== PI 18:0_20:4 ==

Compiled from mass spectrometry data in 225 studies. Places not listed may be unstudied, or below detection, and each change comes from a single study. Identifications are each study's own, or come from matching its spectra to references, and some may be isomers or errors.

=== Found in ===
blood plasma (Homo sapiens)  21 studies
blood serum (Mus musculus)  20 studies
blood serum (Homo sapiens)  16 studies
liver (Mus musculus)  16 studies
heart (Mus musculus)  10 studies
brain (Mus musculus)  5 studies
blood serum (Rattus norvegicus)  5 studies
breast milk (Homo sapiens)  4 studies
gastrocnemius muscle (Mus musculus)  4 studies
blood plasma (Mus musculus)  4 studies
colon contents (Mus musculus)  3 studies
feces (Mus musculus)  3 studies
HCT116 cells (Homo sapiens)  2 studies
embryonic fibroblasts (Mus musculus)  2 studies
striatum (Mus musculus)  2 studies
skeletal muscle (Mus musculus)  2 studies
skin (Mus musculus)  2 studies
kidney (Mus musculus)  2 studies
cerebral cortex (Mus musculus)  2 studies
quadriceps muscle (Mus musculus)  2 studies
blood serum (Sus scrofa)  2 studies
embryo (Anopheles gambiae)  1 study
liver (Aquarana catesbeiana)  1 study
jejunum (Bos grunniens)  1 study
jejunum (Bos grunniens with Escherichia coli)  1 study
jejunum (Bos grunniens with Escherichia coli with Pediococcus pentosaceus)  1 study
milk (Bos taurus)  1 study
ovary (Canis lupus familiaris)  1 study
blood plasma (Canis lupus familiaris)  1 study
CHO-K1 cells (Cricetulus griseus)  1 study
hindgut (Cyprinus carpio)  1 study
hindgut (Cyprinus carpio with Aeromonas hydrophila)  1 study
intestinal contents (Cyprinus carpio)  1 study
kidney marrow (Danio rerio)  1 study
liver (Eleutheronema tetradactylum)  1 study
hepatopancreas (Eriocheir sinensis)  1 study
cecal contents (Gallus gallus)  1 study
blood serum (Gallus gallus)  1 study
subcutaneous adipose tissue (Gallus gallus domesticus)  1 study
peripheral blood mononuclear cells (Homo sapiens)  1 study
HEK293 cells (Homo sapiens)  1 study
blood (Homo sapiens)  1 study
nasal cavity (Homo sapiens)  1 study
HCCLM3 cells (Homo sapiens)  1 study
HAP1 cells (Homo sapiens)  1 study
HEK293T cells (Homo sapiens)  1 study
Huh7 cells (Homo sapiens)  1 study
colostrum (Homo sapiens)  1 study
colorectal tumor (Homo sapiens)  1 study
A549 cells (Homo sapiens)  1 study
breast cancer xenograft (Homo sapiens with Mus musculus)  1 study
breast cancer xenograft (Homo sapiens with Mus musculus with Gallus gallus)  1 study
stomach (Homo sapiens)  1 study
platelets (Homo sapiens)  1 study
NCI-H460 cells (Homo sapiens)  1 study
HEC-1-B cells (Homo sapiens)  1 study
left atrial appendage (Homo sapiens)  1 study
tear fluid (Homo sapiens)  1 study
synovial fluid (Homo sapiens)  1 study
N/TERT-1 cells (Homo sapiens)  1 study
kidney (Homo sapiens)  1 study
Hep3B cells (Homo sapiens)  1 study
cortical organoids (Homo sapiens)  1 study
SH-SY5Y cells (Homo sapiens)  1 study
cervicovaginal fluid (Homo sapiens)  1 study
bronchial epithelial lining fluid (Homo sapiens)  1 study
Ramos cells (Homo sapiens)  1 study
saliva (Homo sapiens)  1 study
urine (Homo sapiens)  1 study
feces (Homo sapiens)  1 study
B cells (Homo sapiens)  1 study
B cells (Homo sapiens with Human gammaherpesvirus 4)  1 study
PC-3M cells (Homo sapiens)  1 study
skin (Homo sapiens)  1 study
patient-derived xenograft tumor (Homo sapiens with Mus musculus)  1 study
breast tumor (Homo sapiens)  1 study
leukocytes (Homo sapiens)  1 study
HepaRG cells (Homo sapiens)  1 study
meningioma (Homo sapiens)  1 study
semen (Homo sapiens)  1 study
MCF-7 cells (Homo sapiens)  1 study
MDA-MB-231 cells (Homo sapiens)  1 study
HepG2 cells (Homo sapiens)  1 study
glioblastoma xenograft (Homo sapiens with Mus musculus)  1 study
H9 embryonic stem cells (Homo sapiens)  1 study
regulatory T cells (Homo sapiens)  1 study
OVCAR-8 cells (Homo sapiens)  1 study
786-O cells (Homo sapiens)  1 study
cerebral cortex (Homo sapiens)  1 study
corpus callosum (Homo sapiens)  1 study
pancreas (Homo sapiens)  1 study
Panc 10.05 cells (Homo sapiens)  1 study
breast cancer cell lines (Homo sapiens)  1 study
ISE6 cells (Ixodes scapularis)  1 study
ISE6 cells (Ixodes scapularis with Anaplasma phagocytophilum)  1 study
ISE6 cells (Ixodes scapularis with Borrelia burgdorferi)  1 study
ISE6 cells (Ixodes scapularis with Rickettsia buchneri)  1 study
colon (Macaca fascicularis)  1 study
bone marrow-derived dendritic cells (Mus musculus)  1 study
cancer-associated adipocytes (Mus musculus)  1 study
Kupffer cells (Mus musculus)  1 study
BV-2 cells (Mus musculus)  1 study
tumor-associated macrophages (Mus musculus)  1 study
skin wound (Mus musculus)  1 study
spleen B cells (Mus musculus)  1 study
inguinal white adipose tissue (Mus musculus)  1 study
tear fluid (Mus musculus)  1 study
MSIE cells (Mus musculus)  1 study
colon (Mus musculus)  1 study
C2C12 cells (Mus musculus)  1 study
hepatocytes (Mus musculus)  1 study
left ventricle (Mus musculus)  1 study
liver tumor (Mus musculus)  1 study
cecal contents (Mus musculus)  1 study
colorectal tumor (Mus musculus)  1 study
colon contents (Mus musculus with Toxoplasma gondii)  1 study
lung (Mus musculus)  1 study
lens (Mus musculus)  1 study
epididymal white adipose tissue (Mus musculus)  1 study
visceral white adipose tissue (Mus musculus)  1 study
CD8-positive T cells (Mus musculus)  1 study
embryonic stem cells (Mus musculus)  1 study
prostate (Mus musculus)  1 study
placenta (Mus musculus)  1 study
fetal serum (Mus musculus)  1 study
glioma (Mus musculus)  1 study
bone marrow-derived megakaryocytes (Mus musculus)  1 study
megakaryocytes (Mus musculus)  1 study
retina (Mus musculus)  1 study
hippocampus (Mus musculus)  1 study
alveolar macrophages (Mus musculus)  1 study
blood plasma (Ovis aries)  1 study
skeletal muscle satellite cells (Ovis aries)  1 study
blood plasma (Rattus norvegicus)  1 study
colon (Rattus norvegicus)  1 study
esophagus (Rattus norvegicus)  1 study
cecal contents (Rattus norvegicus)  1 study
left ventricle (Rattus norvegicus)  1 study
cardiomyocytes (Rattus norvegicus)  1 study
intestine (Seriola dumerili)  1 study
blood plasma (Sus scrofa)  1 study
backfat (Sus scrofa)  1 study
abdominal subcutaneous adipose tissue (Sus scrofa)  1 study
perivascular adipose tissue (Sus scrofa)  1 study
bone marrow adipose tissue (Sus scrofa)  1 study
mesenteric adipose tissue (Sus scrofa)  1 study
epicardial adipose tissue (Sus scrofa)  1 study
omental adipose tissue (Sus scrofa)  1 study
subcutaneous adipose tissue (Sus scrofa)  1 study
intermuscular adipose tissue (Sus scrofa)  1 study
mammary adipose tissue (Sus scrofa)  1 study
pericardial adipose tissue (Sus scrofa)  1 study
perirenal adipose tissue (Sus scrofa)  1 study
retroperitoneal adipose tissue (Sus scrofa)  1 study
spleen-associated adipose tissue (Sus scrofa)  1 study
heart (Sus scrofa)  1 study
liver (Sus scrofa)  1 study
blubber (Tursiops truncatus)  1 study

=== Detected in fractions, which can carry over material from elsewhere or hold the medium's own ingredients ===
Huh7 cells, Golgi apparatus (Homo sapiens)  1 study
adipocytes, culture medium (Homo sapiens)  1 study
brain, synaptic junctions (Mus musculus)  1 study
brain, crude synaptosomal fraction (Rattus norvegicus)  1 study
brain, synaptosomes (Rattus norvegicus)  1 study
brain, synaptic junctions (Rattus norvegicus)  1 study

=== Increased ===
48 h activation vs naive (0 h) [splenic CD8+ T cells from 8-week-old C57BL/6J mice, cultured in vitro]: 2.7-fold (n=3)
acute Toxoplasma gondii ME49 infection (day 10) vs PBS-gavaged uninfected [colonic contents of female C57BL/6J mice]: 1.9-fold (n=6)
Malus hupehensis leaf extract (1.68 g/kg, 10 days) vs saline, both with carbon tetrachloride-induced liver injury [liver of male C57BL/6J mice]: 1.7-fold (n=7)
folic acid supplementation vs control [ovary of dogs]: 15-fold (n=3)
Hi-MYC vs wild type, both on high-fat diet [dorsolateral prostate lobes of 24-week-old FVB mice]: 1.5-fold (n=6)
dry eye disease vs healthy [human tear fluid collected on Schirmer strips]: 2.1-fold (n=3)

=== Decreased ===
Faecalibacterium prausnitzii plus Peptostreptococcus stomatis vs no bacterial intervention [colorectal tumours of AOM/DSS-treated female C57BL/6J mice]: 3.7-fold (n=3)
second vs first sampling time point (about 3 weeks later) [flash-frozen stool of human infants admitted to neonatal intensive care]: 4.3-fold (n=16)
high vs low milk yield in long-lived cows [milk of long-lived dairy cows]: 1.6-fold (n=8)
MMD knockout vs non-targeting control [human OVCAR-8 ovarian carcinoma cells]: 1.7-fold (n=3)